## Procyanidin C1

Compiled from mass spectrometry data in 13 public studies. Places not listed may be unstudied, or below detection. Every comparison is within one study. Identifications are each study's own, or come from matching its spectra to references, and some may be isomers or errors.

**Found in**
- leaf (Camellia sinensis); 2 studies
- fruit and vegetable juice (Malus domestica with Brassica oleracea with Rubus fruticosus with Citrus aurantiifolia with Zingiber officinale); 2 studies
- tea infusion (Camellia sinensis); 1 study
- root (Fragaria x ananassa); 1 study
- fruit (Fragaria × ananassa); 1 study
- fine root (Geranium pratense); 1 study
- leaf (Lathyrus pratensis); 1 study
- fine root (Lathyrus pratensis); 1 study
- leaf (Lotus corniculatus); 1 study
- fine root (Lotus corniculatus); 1 study
- flower bud (Malus domestica); 1 study
- callus (Rhododendron bailiense); 1 study
- petal (Rosa chinensis); 1 study
- leaf (Vitis vinifera); 1 study
- cane (Vitis vinifera); 1 study

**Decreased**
- light (14 h light/10 h dark, 40 days) vs continuous darkness — seedling-derived callus of Rhododendron bailiense — 3.5x (n=6)
- 24 h withering vs fresh leaves — hot-water extracts of tea shoots (one bud with three leaves) of Camellia sinensis cultivar Fuding Dabaicha — 2x (n=3)